**4-Hydroxyglutamic acid**

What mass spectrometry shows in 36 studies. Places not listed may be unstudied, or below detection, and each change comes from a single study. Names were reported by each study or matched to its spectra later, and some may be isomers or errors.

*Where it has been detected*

- blood plasma (Homo sapiens) — 7 studies
- blood serum (Homo sapiens) — 5 studies
- feces (Homo sapiens) — 4 studies
- urine (Homo sapiens) — 3 studies
- blood serum (Mus musculus) — 3 studies
- liver (Mus musculus) — 3 studies
- breast milk (Homo sapiens) — 2 studies
- HEK293 cells (Homo sapiens) — 1 study
- Ramos cells (Homo sapiens) — 1 study
- patient-derived xenograft tumor (Homo sapiens with Mus musculus) — 1 study
- breast tumor (Homo sapiens) — 1 study
- MCF-7 cells (Homo sapiens) — 1 study
- MDA-MB-231 cells (Homo sapiens) — 1 study
- pancreas (Homo sapiens) — 1 study
- seed (Medicago truncatula) — 1 study
- lung (Mus musculus) — 1 study
- blood plasma (Mus musculus) — 1 study
- fetal serum (Mus musculus) — 1 study
- embryonic fibroblasts (Mus musculus) — 1 study
- heart (Mus musculus) — 1 study
- grain (Oryza sativa) — 1 study
- blood serum (Rattus norvegicus) — 1 study
- blood serum (Sus scrofa) — 1 study

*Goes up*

- hearts of 15-week-old male FVB mice; ErbB2 knock-in plus ERRα knockout vs wild type: 1.6× (n=8)
- human Ramos Burkitt lymphoma cells; oligomycin (1 µM overnight) vs untreated, wild type: 1.9× (n=4)

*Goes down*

- blood serum of 87-week-old female C57BL/6J mice; calorie restriction (fasted overnight) vs ad libitum feeding (not fasted): 1.6× (n=8)
- immortalized mouse embryonic fibroblasts (Pkm2 floxed, Cre-ER); Pkm2 knockout (4-hydroxytamoxifen-induced Cre-ER) vs wild type: 5.3× (n=4)
- liver of C57BL/6 mice; high-fat high-sucrose diet vs low-fat low-sucrose diet: 1.5× (n=8)
- pancreatic tissue from patients with pancreatic ductal adenocarcinoma; PDAC tumor vs non-tumor pancreatic tissue: 2.9× (n=33)